**Metabolites in cultured primary rat hepatocytes under DMSO solvent control (positive ion mode)**

Cryopreserved hepatocytes from male Wistar rats were cultured for 24 h with 0.1% DMSO. This was the solvent control for exposure to tebufenpyrad, a pesticide that inhibits mitochondrial complex I. Washed cells were lysed and analysed by untargeted LC-MS in positive ion mode.

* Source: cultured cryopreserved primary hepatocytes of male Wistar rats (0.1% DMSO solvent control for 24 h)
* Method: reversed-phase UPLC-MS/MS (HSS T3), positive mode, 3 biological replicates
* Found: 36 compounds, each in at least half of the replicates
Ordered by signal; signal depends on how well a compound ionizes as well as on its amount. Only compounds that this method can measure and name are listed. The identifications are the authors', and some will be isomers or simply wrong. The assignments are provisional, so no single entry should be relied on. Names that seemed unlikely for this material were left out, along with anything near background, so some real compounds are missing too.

1. Sorbitol
2. Valine
3. Carnitine
4. 3-Methyl-2-oxobutanoic acid
5. LPC 18:2
6. LPE 20:4 (tentative)
7. PC 16:0_20:4
8. Leucine
9. Tyr-Leu
10. Pyroglutamic acid
11. Spermidine
12. Adenosine
13. Glutathione disulfide
14. PC 16:0_22:6
15. Glutamic acid
16. CAR 10:1
17. Tiglylcarnitine
18. Nicotinamide
19. Sphingosine
20. Phenylalanine
21. Arg-Pro
22. LPE 18:2 (tentative)
23. Glutathione
24. LPC 16:1 (tentative)
25. Creatine
26. PI 16:0_18:1 (tentative)
27. 4-Acetamidobutanoic acid
28. PC 16:0_18:1
29. LPC 16:0 (tentative)
30. CAR 2:0
31. 5-Aminovaleric acid betaine
32. CAR 18:1
33. Tryptophan
34. Gly-Gly
35. PC 18:0_20:4
36. Kynurenic acid

Beyond sorbitol and valine, the list shows hepatocyte features. These include reduced and oxidised glutathione, free carnitine and acylcarnitines, and several phosphatidylcholines and lysophospholipids with arachidonoyl and docosahexaenoyl chains.